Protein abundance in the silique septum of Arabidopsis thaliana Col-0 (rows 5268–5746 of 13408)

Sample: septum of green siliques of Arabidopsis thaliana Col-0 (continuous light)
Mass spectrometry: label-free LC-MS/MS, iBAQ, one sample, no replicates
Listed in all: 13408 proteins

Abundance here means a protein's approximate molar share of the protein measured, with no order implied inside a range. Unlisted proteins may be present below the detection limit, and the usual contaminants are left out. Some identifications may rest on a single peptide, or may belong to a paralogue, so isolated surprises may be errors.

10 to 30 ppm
Gene,Accession,Description
ABCB20,Q9M3B9,ABC transporter B family member 20
ABCB26,Q8RY46,"ABC transporter B family member 26, chloroplastic"
ABCB27,Q0WML0,ABC transporter B family member 27
ABCI17,Q9C9W0,ABC transporter I family member 17
ABF4,Q9M7Q2,ABSCISIC ACID-INSENSITIVE 5-like protein 7
AE7,Q9C9G6,Protein AE7
ALG9,Q9FZ49,"Alpha-1,2-mannosyltransferase ALG9"
ARID4,Q6NQ79,AT-rich interactive domain-containing protein 4
At1g09920,AT1G09920,TRAF-type domain-containing protein
At1g16700,Q9FX83,"NADH dehydrogenase [ubiquinone] iron-sulfur protein 8-B, mitochondrial"
At1g28140,AT1G28140,F3H9.20 protein
At1g28510,AT1G28510,(thale cress) hypothetical protein
At1g32920,AT1G32920,At1g32920/F9L11_25
At1g53400,AT1G53400,AT1G53400 protein
At1g65230,AT1G65230,"Transmembrane protein, putative (DUF2358)"
At1g71810,Q94BU1,"Uncharacterized aarF domain-containing protein kinase At1g71810, chloroplastic"
At1g74640,AT1G74640,Alpha/beta-Hydrolases superfamily protein
At1g77480,AT1G77480,Aspartic proteinase Asp1
AT2G04039,AT2G04039,
At2g19790,O82201,AP-4 complex subunit sigma
At2g32500,AT2G32500,At2g32500
At2g33840,Q8S9J2,"Tyrosine--tRNA ligase 1, cytoplasmic"
At2g35790,AT2G35790,(thale cress) hypothetical protein
At2g37400,AT2G37400,Uncharacterized protein
At2g38180,O80443,GDSL esterase/lipase At2g38180
At2g40090,O04212,Putative ABC1 protein At2g40090
At2g45630,AT2G45630,Putative glycerate dehydrogenase
At3g02710,AT3G02710,ARM repeat superfamily protein
AT3G05750,AT3G05750,
At3g10080,Q9SR72,Germin-like protein subfamily 3 member 2
At3g13160,Q9LK57,Small ribosomal subunit protein mS79 (rPPR3b)
At3g27500,AT3G27500,Cysteine/Histidine-rich C1 domain family protein
AT3G52660,AT3G52660,
At3g53100,Q0WPI9,GDSL esterase/lipase At3g53100
At3g57580,Q6ICX6,F-box protein At3g57580
At4g16510,AT4G16510,YbaK/aminoacyl-tRNA synthetase-associated domain-containing protein
At4g16695,AT4G16695,Transmembrane protein
At4g24290,Q9STW5,MACPF domain-containing protein At4g24290
At4g25680,AT4G25680,PPPDE domain-containing protein
At4g26370,AT4G26370,Antitermination NusB domain-containing protein
At4g27120,Q94C53,DDRGK domain-containing protein 1
At4g28480,AT4G28480,DNAJ heat shock family protein
AT4G29520,AT4G29520,
At4g35850,Q8VYR5,"Pentatricopeptide repeat-containing protein At4g35850, mitochondrial"
At4g36190,AT4G36190,At4g36190
At4g38370,AT4G38370,Phosphoglycerate mutase family protein
At5g11580,AT5G11580,Regulator of chromosome condensation (RCC1) family protein
At5g11600,AT5G11600,Uncharacterized protein At5g11600
At5g14450,Q9LY84,GDSL esterase/lipase At5g14450
At5g18470,AT5G18470,Bulb-type lectin domain-containing protein
At5g19130,AT5G19130,GPI transamidase component family protein / Gaa1-like family protein
At5g19150,Q94AF2,ATP-dependent (S)-NAD(P)H-hydrate dehydratase
At5g38220,AT5G38220,Serine aminopeptidase S33 domain-containing protein
At5g38360,AT5G38360,Uncharacterized protein At5g38360
At5g38890,AT5G38890,At5g38890
At5g44390,Q9FKU9,Berberine bridge enzyme-like 25
At5g48380,Q9ASS4,Probably inactive leucine-rich repeat receptor-like protein kinase At5g48380
At5g53330,AT5G53330,(thale cress) hypothetical protein
At5g53860,AT5G53860,Uncharacterized protein At5g53860
At5g55860,Q9LVQ4,WEB family protein At5g55860
AT5G64670,AT5G64670,
At5g65170,AT5G65170,VQ domain-containing protein
At5g67610,AT5G67610,Transmembrane protein (DUF2215)
AZG1,Q9SRK7,Adenine/guanine permease AZG1
B'GAMMA,Q8RW96,Serine/threonine protein phosphatase 2A 59 kDa regulatory subunit B' gamma isoform
BIG2,Q9LZX8,Brefeldin A-inhibited guanine nucleotide-exchange protein 2
BRCC36A,AT1G80210,
CDC48D,Q9SCN8,Cell division control protein 48 homolog D
CDC48E,Q9LZF6,Cell division control protein 48 homolog E
CNX2,Q39055,"GTP 3',8-cyclase, mitochondrial"
DGD1,Q9S7D1,"Digalactosyldiacylglycerol synthase 1, chloroplastic"
DGK7,F4JQ95,Diacylglycerol kinase 7
EAP3,Q9S7R7,Protein ENDOPLASMIC RETICULUM-ARRESTED PEN3
EMB2369,Q9XEA0,"Leucine--tRNA ligase, chloroplastic/mitochondrial"
EML,Q9M9H3,Embryogenesis-like protein
FIM5,Q9FKI0,Fimbrin-5
FPF1,O23624,Flowering-promoting factor 1
HCF101,Q6STH5,"Fe-S cluster assembly factor HCF101, chloroplastic"
HIPL1,Q9SSG3,HIPL1 protein
HISN5A,P34047,"Imidazoleglycerol-phosphate dehydratase 1, chloroplastic"
ILL3,O81641,IAA-amino acid hydrolase ILR1-like 3
INVB,Q9SW48,Probable alkaline/neutral invertase B
MED19A,Q9FMP0,Mediator of RNA polymerase II transcription subunit 19a
MENG,Q3ED65,"2-phytyl-1,4-beta-naphthoquinone methyltransferase, chloroplastic"
MES4,O80474,Methylesterase 4
MIA40,Q8GYJ4,Mitochondrial intermembrane space import and assembly protein 40 homolog
MIK2,Q8VZG8,MDIS1-interacting receptor like kinase 2
MPK8,Q9LM33,Mitogen-activated protein kinase 8
MTACP1,P53665,"Acyl carrier protein 1, mitochondrial"
NIP1-1,Q8VZW1,Aquaporin NIP1-1
NUP96,Q8LLD0,Nuclear pore complex protein NUP96
OEP21A,Q6ID99,"Outer envelope pore protein 21A, chloroplastic"
PBC2,O81153,Proteasome subunit beta type-3-B
PDCB3,Q9FZ86,PLASMODESMATA CALLOSE-BINDING PROTEIN 3
PI4KA1,Q9SXA1,Phosphatidylinositol 4-kinase alpha 1
PLDALPHA4,Q9C888,Phospholipase D alpha 4
PUB41,Q0WUF6,U-box domain-containing protein 41
RAP74,Q9SU25,Transcription initiation factor IIF subunit alpha
RER1B,O48671,Protein RER1B
RGLG2,Q9LY87,E3 ubiquitin-protein ligase RGLG2
RH24,O22907,DEAD-box ATP-dependent RNA helicase 24
RLPH2,Q9SR62,Tyrosine-protein phosphatase RLPH2
RPL24A,Q42347,Large ribosomal subunit protein eL24z
RPT4B,Q9MAK9,26S proteasome regulatory subunit S10B homolog B
SCE1,Q42551,SUMO-conjugating enzyme SCE1
SEU,Q8W234,Transcriptional corepressor SEUSS
SNAT2,Q9C666,"GCN5-related N-acetyltransferase 1, chloroplastic"
SRF6,Q9C8M9,Protein STRUBBELIG-RECEPTOR FAMILY 6
SSL7,Q9SD04,Protein STRICTOSIDINE SYNTHASE-LIKE 7
STKL1,Q8LG05,Transcription factor STKL1
STR4A,Q56XR7,"Rhodanese-like domain-containing protein 4A, chloroplastic"
SULTR4;2,Q8GYH8,Probable sulfate transporter 4.2
SURF1,Q9SE51,Surfeit locus protein 1
TCP8,Q9C518,Transcription factor TCP8
TPS6,Q94AH8,"Alpha,alpha-trehalose-phosphate synthase [UDP-forming] 6"
TYRAAT1,Q944B6,"Arogenate dehydrogenase 1, chloroplastic"
UBC28,Q94F47,Ubiquitin-conjugating enzyme E2 28
WIT1,Q8L7E5,WPP domain-interacting tail-anchored protein 1
WLIM2B,Q9M047,LIM domain-containing protein WLIM2b
WRKY75,Q9FYA2,Probable WRKY transcription factor 75
YBEY,Q8L5Z4,"Endoribonuclease YBEY, chloroplastic"

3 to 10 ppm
Gene,Accession,Protein
AAP5,Q8GUM3,Amino acid permease 5
ABCG22,Q93YS4,ABC transporter G family member 22
ABCI10,Q8H1R4,ABC transporter I family member 10
ALA1,P98204,Phospholipid-transporting ATPase 1
ALDH22A1,Q0WSF1,Aldehyde dehydrogenase 22A1
ALF4,Q84VX3,Aberrant root formation protein 4
AMT1-5,Q9LK16,Putative ammonium transporter 1 member 5
AP3M,F4I562,AP-3 complex subunit mu
APUM2,Q9ZW06,Pumilio homolog 2
ARD4,Q8H185,Acireductone dioxygenase 4
ARF8,Q9FGV1,Auxin response factor 8
ARP3,Q9SAF1,Actin-related protein 3
At1g01210,AT1G01210,DNA-directed RNA polymerase subunit
At1g05060,AT1G05060,(thale cress) hypothetical protein
At1g05730,AT1G05730,FAM136A-like protein (DUF842)
At1g05840,AT1G05840,Eukaryotic aspartyl protease family protein
At1g06070,AT1G06070,BZIP domain-containing protein
At1g06630,P0C2G0,F-box/LRR-repeat protein At1g06630
At1g10380,AT1G10380,non-specific serine/threonine protein kinase
At1g12800,AT1G12800,Uncharacterized protein At1g12800
At1g12850,AT1G12850,At1g12850/F13K23_8
At1g13920,AT1G13920,Remorin family protein
At1g15060,AT1G15060,Alpha/beta hydrolase family protein
At1g15370,AT1G15370,Coatomer subunit zeta
At1g15400,Q9XI29,Uncharacterized protein At1g15400
At1g18060,AT1G18060,Uncharacterized protein
At1g18700,AT1G18700,DNAJ heat shock N-terminal domain-containing protein
At1g19110,AT1G19110,Inter-alpha-trypsin inhibitor heavy chain-like protein
At1g19320,AT1G19320,Pathogenesis-related thaumatin superfamily protein
At1g19430,Q9LN50,Probable methyltransferase PMT28
At1g21480,AT1G21480,Exostosin family protein
AT1G24560,AT1G24560,
At1g24610,AT1G24610,(thale cress) hypothetical protein
AT1G25260,AT1G25260,
At1g25375,AT1G25375,Metallo-hydrolase/oxidoreductase superfamily protein
AT1G25570,AT1G25570,
At1g29530,AT1G29530,At1g29530
At1g29980,AT1G29980,Uncharacterized protein T1P2.9
At1g30540,AT1G30540,N-acetyl-D-glucosamine kinase
At1g31020,Q93VQ9,"Thioredoxin O2, mitochondrial"
At1g32730,AT1G32730,Electron carrier/iron ion-binding protein
At1g44800,Q9LPF1,WAT1-related protein At1g44800
At1g52540,AT1G52540,non-specific serine/threonine protein kinase
At1g56415,AT1G56415,Thionin-like protein
At1g58280,F4IBB2,Phosphoglycerate mutase-like protein 2
At1g59520,AT1G59520,(thale cress) hypothetical protein
At1g60000,AT1G60000,AT1G60000 protein
At1g60080,AT1G60080,Ribosomal RNA-processing protein 43
At1g60770,O22714,Large ribosomal subunit protein mL101 (rPPR4)
At1g60990,Q681Y3,"Putative transferase At1g60990, chloroplastic"
At1g61670,AT1G61670,Lung seven transmembrane receptor family protein
At1g63610,AT1G63610,Uncharacterized protein
At1g64680,AT1G64680,At1g64680
At1g64850,AT1G64850,At1g64850/F13O11_15
At1g64880,AT1G64880,S5 DRBM domain-containing protein
At1g66520,AT1G66520,"Methionyl-tRNA formyltransferase, mitochondrial"
At1g66530,Q9C713,"Arginine--tRNA ligase, cytoplasmic"
At1g68070,AT1G68070,RING-type E3 ubiquitin transferase
At1g69680,AT1G69680,(thale cress) hypothetical protein
At1g71180,Q949M8,"Probable 3-hydroxyisobutyrate dehydrogenase-like 3, mitochondrial"
At1g71240,AT1G71240,"Chromosome-partitioning protein, putative (DUF639)"
At1g72170,AT1G72170,MICOS complex subunit Mic10
At1g73240,AT1G73240,Nucleoporin protein Ndc1-Nup protein
At1g78915,AT1G78915,At1g78915
At1g79390,AT1G79390,(thale cress) hypothetical protein
At2g01755,AT2G01755,DUF7734 domain-containing protein
At2g03270,AT2G03270,DNA helicase
At2g03640,AT2G03640,At2g03640
At2g14045,AT2G14045,At2g14045
At2g16595,AT2G16595,Translocon-associated protein subunit alpha
At2g16760,AT2G16760,Calcium-dependent phosphotriesterase superfamily protein
AT2G17930,AT2G17930,
At2g17972,AT2G17972,Expressed protein
At2g18245,AT2G18245,Alpha/beta-Hydrolases superfamily protein
At2g18400,AT2G18400,Putative ribosomal protein L6
At2g20010,AT2G20010,Gls protein (DUF810)
At2g20060,AT2G20060,Large ribosomal subunit protein uL4m
At2g30930,AT2G30930,Expressed protein
At2g35920,F4ILR7,DExH-box ATP-dependent RNA helicase DExH1
At2g38580,AT2G38580,Mitochondrial ATP synthase D chain-related protein
At2g40280,Q9SIZ3,Probable methyltransferase PMT23
At2g41600,AT2G41600,Mitochondrial glycoprotein family protein
At2g43235,AT2G43235,Phosphoribosylformylglycinamidine synthase
At2g46080,AT2G46080,(thale cress) hypothetical protein
At2g48020,P93051,Sugar transporter ERD6-like 7
At3g01790,AT3G01790,At1g01640
At3g04480,AT3G04480,Diphthine--ammonia ligase
At3g05760,AT3G05760,AT3g05760/F10A16_5
At3g06310,Q9SQT4,NADH dehydrogenase [ubiquinone] 1 alpha subcomplex subunit 8-A
At3g06330,AT3G06330,RING/U-box superfamily protein
At3g06660,AT3G06660,PAPA-1-like family protein / zinc finger (HIT type) family protein
At3g07170,AT3G07170,AT3G07170 protein
At3g07660,AT3G07660,Flocculation protein (DUF1296)
At3g07850,P49063,Exopolygalacturonase clone GBGA483
At3g12760,AT3G12760,Defective in cullin neddylation protein
At3g14090,AT3G14090,Exocyst subunit Exo70 family protein
At3g15110,AT3G15110,At3g15110
At3g15590,Q9LRP6,"Pentatricopeptide repeat-containing protein At3g15590, mitochondrial"
At3g16230,AT3G16230,AT3G16230 protein
At3g16760,AT3G16760,At3g16760
At3g17460,AT3G17460,Uncharacterized protein
At3g18430,AT3G18430,Calcineurin b subunit (Protein phosphatase 2b regulatory subunit)-like protein
At3g19120,AT3G19120,AT3g19120/MVI11_3
At3g20920,AT3G20920,Translocation protein SEC62
At3g22980,AT3G22980,Elongation factor-like 1
At3g28700,AT3G28700,Protein arginine methyltransferase NDUFAF7
At3g50270,AT3G50270,HXXXD-type acyl-transferase family protein
At3g51100,AT3G51100,Altered inheritance of mitochondria protein
At3g55020,AT3G55020,Ypt/Rab-GAP domain of gyp1p superfamily protein
AT3G56750,AT3G56750,
At3g58530,Q8LB33,F-box protein At3g58530
At3g61080,Q9LEW8,"Protein-ribulosamine 3-kinase, chloroplastic"
At3g61690,AT3G61690,Uncharacterized protein
At3g63000,Q9LYC2,NPL4-like protein 1
At4g01883,AT4G01883,Coenzyme Q-binding protein COQ10 START domain-containing protein
At4g03120,Q56XE4,U1 small nuclear ribonucleoprotein C
At4g04180,AT4G04180,P-loop containing nucleoside triphosphate hydrolases superfamily protein
At4g05220,AT4G05220,(thale cress) hypothetical protein
AT4G10030,AT4G10030,
At4g10360,AT4G10360,AT4G10360 protein
At4g13720,Q8L968,Inosine triphosphate pyrophosphatase
At4g15010,AT4G15010,AT4G15010 protein
At4g15420,AT4G15420,Ubiquitin fusion degradation UFD1 family protein
At4g17270,Q9M0M4,Putative MO25-like protein At4g17270
At4g23730,AT4G23730,glucose-6-phosphate 1-epimerase
At4g26965,AT4G26965,NADH dehydrogenase [ubiquinone] 1 alpha subcomplex subunit 12
At4g30620,Q9M098,"Nucleoid-associated protein At4g30620, chloroplastic"
At4g31860,Q9SZ53,Probable protein phosphatase 2C 60
At4g33180,AT4G33180,Alpha/beta-Hydrolases superfamily protein
At4g33625,AT4G33625,At4g33625
At4g40042,AT4G40042,Signal peptidase complex subunit 1
At5g02280,AT5G02280,Trafficking protein particle complex subunit
At5g08650,Q9FNM5,"Translation factor GUF1 homolog, chloroplastic"
At5g09270,AT5G09270,(thale cress) hypothetical protein
At5g11500,AT5G11500,NFACT RNA-binding domain-containing protein
At5g12410,AT5G12410,THUMP domain-containing protein
At5g13720,AT5G13720,Uncharacterized protein At5g13720
At5g15500,AT5G15500,Ankyrin repeat family protein
At5g20060,AT5G20060,Alpha/beta-Hydrolases superfamily protein
At5g22040,AT5G22040,At5g22040
At5g22080,AT5G22080,Chaperone DnaJ-domain superfamily protein
At5g23590,AT5G23590,(thale cress) hypothetical protein
At5g25070,AT5G25070,Neurofilament light protein
At5g25240,AT5G25240,Stress induced protein
At5g26110,AT5G26110,non-specific serine/threonine protein kinase
At5g27410,Q9ASR4,Branched-chain-amino-acid aminotransferase-like protein 2
At5g35970,AT5G35970,AT5G35970 protein
At5g44973,Q2V315,Defensin-like protein 285
At5g50380,AT5G50380,Exocyst subunit Exo70 family protein
At5g58200,AT5G58200,Phosphoesterase
At5g58410,Q9FGI1,E3 ubiquitin-protein ligase listerin
AT5G59770,AT5G59770,
At5g60590,AT5G60590,Threonylcarbamoyl-AMP synthase
At5g61910,AT5G61910,DCD (Development and Cell Death) domain protein
At5g62140,AT5G62140,Uncharacterized protein At5g62140
AT5G62720,AT5G62720,
AT5G63040,AT5G63040,
At5g63670,Q94C60,Transcription elongation factor SPT4 homolog 2
At5g66290,AT5G66290,BLOC-1-related complex subunit 5
AXL1,Q9ZV69,NEDD8-activating enzyme E1 regulatory subunit AXL
BAC2,Q9CA93,Mitochondrial arginine transporter BAC2
BASS6,Q8VYY4,"Probable sodium/metabolite cotransporter BASS6, chloroplastic"
BSK2,Q9LS26,Serine/threonine-protein kinase BSK2
CABIN1,F4JV59,Calcineurin-binding protein 1
CAD6,O65621,Probable cinnamyl alcohol dehydrogenase 6
CAMTA2,Q6NPP4,Calmodulin-binding transcription activator 2
CAMTA5,O23463,Calmodulin-binding transcription activator 5
CAR11,Q9FIK8,Protein C2-DOMAIN ABA-RELATED 11
CCB4,Q6NQK9,"Protein COFACTOR ASSEMBLY OF COMPLEX C SUBUNIT B CCB4, chloroplastic"
CCZ1B,C0Z274,Vacuolar fusion protein CCZ1 homolog B
CDC73,Q9LJ87,Protein CDC73 homolog
CHMP1A,Q8LE58,ESCRT-related protein CHMP1A
CHR12,F4J9M5,Probable ATP-dependent DNA helicase CHR12
CID12,Q9S7N9,Polyadenylate-binding protein-interacting protein 12
CID4,Q94AM9,Polyadenylate-binding protein-interacting protein 4
CID7,O64843,Polyadenylate-binding protein-interacting protein 7
CIPK8,Q9STV4,CBL-interacting serine/threonine-protein kinase 8
CKL11,Q39050,Casein kinase 1-like protein 11
CLASP,Q8RWY6,CLIP-associated protein
CLC-G,P60300,Putative chloride channel-like protein CLC-g
CLPX1,Q9FK07,"CLP protease regulatory subunit CLPX1, mitochondrial"
COG0212,Q9SRE0,5-formyltetrahydrofolate cyclo-ligase-like protein COG0212
COG1,Q9FFF3,Conserved oligomeric Golgi complex subunit 1
CPK8,Q42438,Calcium-dependent protein kinase 8
CTF2A,AT2G35660,
CYP59,Q6Q151,Peptidyl-prolyl cis-trans isomerase CYP59
CYP71B11,P58049,Cytochrome P450 71B11
CYP81D8,AT4G37370,
CYSTM12,Q6NN03,Protein CYSTEINE-RICH TRANSMEMBRANE MODULE 12
DCAF1,Q9M086,DDB1- and CUL4-associated factor homolog 1
DRP1B,Q84XF3,Phragmoplastin DRP1B
DUF1,Q9ZVT1,DUF724 domain-containing protein 1
DXS,Q38854,"1-deoxy-D-xylulose-5-phosphate synthase, chloroplastic"
ELF9,AT5G16260,
ELP4,Q9C778,Elongator complex protein 4
ENDO3,Q8LDW6,Endonuclease 3
ERDJ2B,F4JIN3,DnaJ protein ERDJ2B
EXA1,Q9FMM3,Protein ESSENTIAL FOR POTEXVIRUS ACCUMULATION 1
FEY,F4JJR8,Dehydrogenase/reductase SDR family member FEY
FH7,Q9XIE0,Formin-like protein 7
FHA2,Q9SFV2,FHA domain-containing protein FHA2
FKBP53,Q93ZG9,Peptidyl-prolyl cis-trans isomerase FKBP53
FKBP65,Q9FJL3,Peptidyl-prolyl cis-trans isomerase FKBP65
FOLB3,Q6GKX5,Probable dihydroneopterin aldolase 3
FTSH10,Q8VZI8,"ATP-dependent zinc metalloprotease FTSH 10, mitochondrial"
FY,Q6NLV4,Flowering time control protein FY
GALAK,Q8VYG2,Galacturonokinase
GAMT1,F4JUY5,Gibberellic acid methyltransferase 1
GATA25,Q9LRH6,GATA transcription factor 25
GAUT1,Q9LE59,Polygalacturonate 4-alpha-galacturonosyltransferase
GAUT9,Q9FWA4,Probable galacturonosyltransferase 9
GCS1,F4HTM3,Mannosyl-oligosaccharide glucosidase GCS1
GG1,Q9FDX9,Guanine nucleotide-binding protein subunit gamma 1
GH3.17,Q9FZ87,Indole-3-acetic acid-amido synthetase GH3.17
GIP1,Q8VZS6,GBF-interacting protein 1
GLCNAC1PUT2,O64765,UDP-N-acetylglucosamine diphosphorylase 2
GLO4,Q9LJH5,Peroxisomal (S)-2-hydroxyacid oxidase GLO4
GLY1,Q949Q0,"Glycerol-3-phosphate dehydrogenase [NAD(+)] 2, chloroplastic"
GNL1,Q9FLY5,ARF guanine-nucleotide exchange factor GNL1
GPAT9,Q8GWG0,Glycerol-3-phosphate acyltransferase 9
GPT,AT2G41490,
GSH3,Q9S7A0,Probable glutamate dehydrogenase 3
HCF107,Q8RWG2,Protein high chlorophyll fluorescent 107
HDA5,Q8RX28,Histone deacetylase 5
HESO1,Q5XET5,Protein HESO1
HMA4,O64474,Putative cadmium/zinc-transporting ATPase HMA4
HOS1,Q84JU6,E3 ubiquitin-protein ligase HOS1
HPCA1,Q8GZ99,Leucine-rich repeat receptor protein kinase HPCA1
HVA22K,Q6NLY8,HVA22-like protein k
INT1,Q8VZR6,Inositol transporter 1
INVA,Q9FXA8,"Alkaline/neutral invertase A, mitochondrial"
INVE,Q9FK88,"Alkaline/neutral invertase E, chloroplastic"
JMJ21,Q9M9E8,Lysine-specific demethylase JMJ21
KAS,Q8L3X9,"3-oxoacyl-[acyl-carrier-protein] synthase, mitochondrial"
KEG,Q9FY48,E3 ubiquitin-protein ligase KEG
KINB2,Q9SCY5,SNF1-related protein kinase regulatory subunit beta-2
LARP1C,Q94K80,La-related protein 1C
LCAT1,Q9FZI8,Lecithin-cholesterol acyltransferase-like 1
LCD,Q9M1R1,L-cysteine desulfhydrase
LCR19,P82733,Defensin-like protein 183
LCV2,Q9C8C1,Protein LIKE COV 2
LHCA5,Q9C639,"Photosystem I chlorophyll a/b-binding protein 5, chloroplastic"
LHT1,Q9FKS8,Lysine histidine transporter 1
LRR-RLK,C0LGN2,Probable leucine-rich repeat receptor-like serine/threonine-protein kinase At3g14840
LTP7,Q9ZUK6,Non-specific lipid-transfer protein 7
LYSA1,Q949X7,"Diaminopimelate decarboxylase 1, chloroplastic"
M3KE1,Q9LJD8,MAP3K epsilon protein kinase 1
MAA3,B6SFA4,Probable helicase MAGATAMA 3
MAP1D,Q9FV50,"Methionine aminopeptidase 1D, chloroplastic/mitochondrial"
MEE14,Q9XIM0,CCG-binding protein 1
MES10,Q8S9K8,Methylesterase 10
MIF2,Q9LJW5,Mini zinc finger protein 2
MIP3,F4IP69,Sec1 family domain-containing protein MIP3
MKK3,O80396,Mitogen-activated protein kinase kinase 3
MORF1,O49429,"Multiple organellar RNA editing factor 1, mitochondrial"
MOT1,Q9SL95,Molybdate transporter 1
MPK7,Q39027,Mitogen-activated protein kinase 7
MTP1,Q9ZT63,Metal tolerance protein 1
MYB21,Q9LK95,Transcription factor MYB21
NAR1,Q94CL6,Protein NAR1
NCER1,F4HQM3,Neutral ceramidase 1
ndhN,Q9LVM2,"NAD(P)H-quinone oxidoreductase subunit N, chloroplastic"
NDT2,Q8RWA5,"Nicotinamide adenine dinucleotide transporter 2, mitochondrial"
NPF5.14,Q8VZE2,Protein NRT1/ PTR FAMILY 5.14
NRPB10,Q8LFJ6,"DNA-directed RNA polymerases II, IV and V subunit 10"
NSI,Q7X9V3,"GCN5-related N-acetyltransferase 2, chloroplastic"
NSRA,A1A6K6,Nuclear speckle RNA-binding protein A
NTL9,F4JN35,Protein NTM1-like 9
NUP35,O04326,Nuclear pore complex protein NUP35
NUP50B,Q9LW88,Nuclear pore complex protein NUP50B
OEP61,B7ZWR6,Outer envelope protein 61
OSCA1,Q9XEA1,Hyperosmolality-gated Ca2+ permeable channel 1.1
OSCA1.8,Q9FVQ5,Hyperosmolality-gated Ca2+ permeable channel 1.8
PA200,F4JC97,Proteasome activator subunit 4
PAH1,Q9SF47,Phosphatidate phosphatase PAH1
PBS1,Q9FE20,Serine/threonine-protein kinase PBS1
PCO4,Q9SJI9,Plant cysteine oxidase 4
PER36,Q9SD46,Peroxidase 36
PKL,Q9S775,CHD3-type chromatin-remodeling factor PICKLE
PLDBETA1,P93733,Phospholipase D beta 1
PNC2,Q8VZS0,Peroxisomal adenine nucleotide carrier 2
PNG1,Q9FGY9,Peptide-N(4)-(N-acetyl-beta-glucosaminyl)asparagine amidase
PNM1,Q9FME4,Small ribosomal subunit protein mL104 (rPPR9)
PNSL2,Q9XI73,"Photosynthetic NDH subunit of lumenal location 2, chloroplastic"
PNSL3,Q9SGH4,"Photosynthetic NDH subunit of lumenal location 3, chloroplastic"
POT7,Q9FY75,Potassium transporter 7
PP2A2,Q07098,Serine/threonine-protein phosphatase PP2A-2 catalytic subunit
PPC3,Q84VW9,Phosphoenolpyruvate carboxylase 3
PRA1E,Q9FRR1,PRA1 family protein E
PSI3,P0DO24,Protein PSK SIMULATOR 3
PTST,F4KFB3,"Protein PTST homolog 3, chloroplastic"
PUP14,Q9FXH5,Purine permease 14
PURU1,Q93YQ3,"Formyltetrahydrofolate deformylase 1, mitochondrial"
PYM,Q9LPZ4,Partner of Y14 and mago
QSOX2,Q9ZU40,Sulfhydryl oxidase 2
RABA5C,P28187,Ras-related protein RABA5c
RABE1E,Q9SF91,Ras-related protein RABE1e
RABF2A,P31582,Ras-related protein RABF2a
RAF24,O64768,RAF-like serine/threonine-protein kinase 24
RALFL32,O23262,Protein RALF-like 32
RBCX2,Q8L9X2,"Chaperonin-like RbcX protein 2, chloroplastic"
RBM25,Q8VY15,RNA-binding motif protein 25
RCF3,Q8W4B1,RNA-binding KH domain-containing protein RCF3
REC3,F4HZK4,Protein REDUCED CHLOROPLAST COVERAGE 3
RER1A,O48670,Protein RER1A
RFS1,Q84VX0,Probable galactinol--sucrose galactosyltransferase 1
RH42,Q8H0U8,DEAD-box ATP-dependent RNA helicase 42
RH53,Q9LUW5,"DEAD-box ATP-dependent RNA helicase 53, mitochondrial"
RNP1,Q8W034,Heterogeneous nuclear ribonucleoprotein 1
RPL18AC,Q9LUD4,Large ribosomal subunit protein eL20x
RPL2-N,P93311,"Large ribosomal subunit protein uL2mz, N-terminal part"
RPL3B,Q9LRN8,Large ribosomal subunit protein uL3m
RPL9D,Q9SZX9,Large ribosomal subunit protein uL6x
RPP3A,Q9SVZ6,Large ribosomal subunit protein P3z
RPS16-2,Q9LTS6,Small ribosomal subunit protein bS16m/bS16c
RPS26A,P49206,Small ribosomal subunit protein eS26y
RS2Z32,Q9FYB7,Serine/arginine-rich splicing factor RS2Z32
SAG101,Q4F883,Senescence-associated carboxylesterase 101
SAG21,Q93WF6,"Protein SENESCENCE-ASSOCIATED GENE 21, mitochondrial"
SAT32,AT1G27760,
SCC3,O82265,Sister-chromatid cohesion protein 3
SDH2-3,Q9FJP9,"Succinate dehydrogenase [ubiquinone] iron-sulfur subunit 3, mitochondrial"
SGR6,F4IP13,Protein SHOOT GRAVITROPISM 6
SIA2,Q8RY00,Sialyltransferase-like protein 2
SKL1,Q9LW20,"Probable inactive shikimate kinase like 1, chloroplastic"
SNL2,Q9LFQ3,Paired amphipathic helix protein Sin3-like 2
SNL6,Q9XIK6,Paired amphipathic helix protein Sin3-like 6
SQS1,P53799,Squalene synthase 1
SRK2B,Q9C958,Serine/threonine-protein kinase SRK2B
SRX,Q8GY89,"Sulfiredoxin, chloroplastic/mitochondrial"
SS2,Q9MAC8,"Starch synthase 2, chloroplastic/amyloplastic"
STY17,Q8RWL6,Serine/threonine-protein kinase STY17
SUN2,Q9SG79,SUN domain-containing protein 2
SUVH3,Q9C5P4,"Histone-lysine N-methyltransferase, H3 lysine-9 specific SUVH3"
SYP43,Q9SUJ1,Syntaxin-43
TAP46,Q8LDQ4,PP2A regulatory subunit TAP46
TGA2,P43273,Transcription factor TGA2
THIC,O82392,"Phosphomethylpyrimidine synthase, chloroplastic"
TIF4A-3,Q9CAI7,Eukaryotic initiation factor 4A-3
TOPP3,P48483,Serine/threonine-protein phosphatase PP1 isozyme 3
TOR,Q9FR53,Serine/threonine-protein kinase TOR
TPR1,Q0WV90,Topless-related protein 1
TPR2,AT1G04130,
TRN2,Q9FIQ5,Protein TORNADO 2
UBP2,Q8W4N3,Ubiquitin carboxyl-terminal hydrolase 2
UBP5,O22207,Ubiquitin carboxyl-terminal hydrolase 5
UGT73B2,Q94C57,UDP-glucosyl transferase 73B2
URT1,O64642,UTP:RNA uridylyltransferase 1
UTR3,Q9M9S6,UDP-galactose/UDP-glucose transporter 3
VAD1,F4HVW5,"Protein VASCULAR ASSOCIATED DEATH 1, chloroplastic"
VPS2.1,Q9SKI2,Vacuolar protein sorting-associated protein 2 homolog 1
VPS2.3,Q941D5,Vacuolar protein sorting-associated protein 2 homolog 3
VPS60-1,Q9LPN5,Vacuolar protein sorting-associated protein 60.1
VUP1,Q9LSZ3,Vascular-related unknown protein 1
WLIM1,Q94JX5,LIM domain-containing protein WLIM1
XBAT35,Q4FE47,Putative E3 ubiquitin-protein ligase XBAT35
XRN4,Q9FQ04,5'-3' exoribonuclease 4
ZOP1,Q7XA66,Zinc finger protein ZOP1